Indole-3-acetamide

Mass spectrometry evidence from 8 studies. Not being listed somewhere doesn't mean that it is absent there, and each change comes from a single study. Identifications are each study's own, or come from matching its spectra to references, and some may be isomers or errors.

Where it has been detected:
* feces (Mus musculus) [4 studies]
* feces (Gallus gallus) [1 study]
* blood serum (Homo sapiens) [1 study]
* colon (Homo sapiens) [1 study]
* feces (Homo sapiens) [1 study]
* brain (Mus musculus) [1 study]